**CMP-N-acetylneuraminic acid**

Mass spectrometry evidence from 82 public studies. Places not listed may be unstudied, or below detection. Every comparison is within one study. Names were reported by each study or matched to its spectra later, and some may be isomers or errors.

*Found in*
liver (Mus musculus)	7 studies
brain (Mus musculus)	3 studies
milk (Bos taurus)	2 studies
colon (Homo sapiens)	2 studies
MDA-MB-231 cells (Homo sapiens)	2 studies
A549 cells (Homo sapiens)	2 studies
breast milk (Homo sapiens)	2 studies
RAW264.7 cells (Mus musculus)	2 studies
lung (Mus musculus)	2 studies
heart (Mus musculus)	2 studies
cerebral cortex (Mus musculus)	2 studies
quadriceps muscle (Mus musculus)	2 studies
bone marrow-derived macrophages (Mus musculus)	2 studies
liver (Oncorhynchus mykiss)	2 studies
milk (Bos grunniens)	1 study
MDBK cells (Bos taurus)	1 study
colostrum (Bos taurus)	1 study
milk (Camelus bactrianus)	1 study
milk (Capra hircus)	1 study
ovary (Capra hircus)	1 study
larva (Danio rerio)	1 study
liver (Eleutheronema tetradactylum)	1 study
brain (Eleutheronema tetradactylum)	1 study
epidermis (Epinephelus fuscoguttatus x Epinephelus lanceolatus)	1 study
lung (Gallus gallus)	1 study
lung (Gallus gallus with Avian orthoavulavirus 1)	1 study
liver (Gallus gallus)	1 study
SiHa cells (Homo sapiens)	1 study
liver (Homo sapiens)	1 study
HONE-1 cells (Homo sapiens)	1 study
HL-60 cells (Homo sapiens)	1 study
myometrium (Homo sapiens)	1 study
HepG2 cells (Homo sapiens)	1 study
NCI-H28 cells (Homo sapiens)	1 study
Huh7 cells (Homo sapiens)	1 study
HK-2 cells (Homo sapiens)	1 study
engineered heart tissue (Homo sapiens)	1 study
diabetic foot ulcer (Homo sapiens with Staphylococcus aureus)	1 study
monocytes (Homo sapiens)	1 study
A549 cells (Homo sapiens with Alphainfluenzavirus influenzae)	1 study
glioma cells (Homo sapiens)	1 study
Hep3B cells (Homo sapiens)	1 study
AGS cells (Homo sapiens with Helicobacter pylori)	1 study
AGS cells (Homo sapiens with Helicobacter pylori with Latilactobacillus sakei)	1 study
AGS cells (Homo sapiens)	1 study
Ramos cells (Homo sapiens)	1 study
PC-3M cells (Homo sapiens)	1 study
HEK293T cells (Homo sapiens)	1 study
patient-derived xenograft tumor (Homo sapiens with Mus musculus)	1 study
breast tumor (Homo sapiens)	1 study
milk (Homo sapiens)	1 study
glioblastoma xenograft (Homo sapiens with Mus musculus)	1 study
regulatory T cells (Homo sapiens)	1 study
colorectum (Homo sapiens)	1 study
THP-1 cells (Homo sapiens)	1 study
pancreas (Homo sapiens)	1 study
Panc 10.05 cells (Homo sapiens)	1 study
colon (Macaca fascicularis)	1 study
glioblastoma (Mus musculus)	1 study
jejunum (Mus musculus)	1 study
4T1 tumor (Mus musculus)	1 study
MSIE cells (Mus musculus)	1 study
gastrocnemius muscle (Mus musculus)	1 study
proximal tubular epithelial cells (Mus musculus)	1 study
lens fiber cells (Mus musculus)	1 study
skeletal muscle (Mus musculus)	1 study
embryonic stem cells (Mus musculus)	1 study
prostate (Mus musculus)	1 study
placenta (Mus musculus)	1 study
fetal serum (Mus musculus)	1 study
embryonic fibroblasts (Mus musculus)	1 study
macrophages (Mus musculus)	1 study
striatum (Mus musculus)	1 study
longissimus dorsi muscle (Oryctolagus cuniculus)	1 study
liver (Rattus norvegicus)	1 study
esophagus (Rattus norvegicus)	1 study
heart (Sus scrofa)	1 study
milk (Sus scrofa)	1 study

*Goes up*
KMT9α siRNA knockdown vs control siRNA (72 h) [human PC-3M prostate cancer cells]: 3.3x (n=6)
clenbuterol (5 days) vs regular water, both overnight fasted [quadriceps muscle of adult male C57BL/6NTac mice]: 1.5x (n=7)

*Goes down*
Pkm2 knockout (4-hydroxytamoxifen-induced Cre-ER) vs wild type [immortalized mouse embryonic fibroblasts (Pkm2 floxed, Cre-ER)]: 4.3x (n=4)
high-fat diet vs standard diet, NQO1 transgenic [epididymal white adipose tissue of adult male C57BL/6J mice]: 9.1x (n=5)
3-bromopyruvate (2 h) vs water vehicle [human Hep-G2 hepatoblastoma cells]: 3.3x (n=4)
long-term P. acidilactici YH-15 vs none, both on high-fat diet [liver of rats]: 5.1x (n=3)
Hi-MYC vs wild type, both on control diet [dorsolateral prostate lobes of 24-week-old FVB mice]: 1.9x (n=6)
BCR knockout vs wild type, untreated [human Ramos Burkitt lymphoma cells]: 2.5x (n=4)
BCR knockout vs wild type, both with oligomycin (1 µM overnight) [human Ramos Burkitt lymphoma cells]: 1.9x (n=4)
LPS (1 µg/ml, 24 h) vs vehicle [mouse RAW 264.7 macrophage cells]: 2x (n=7)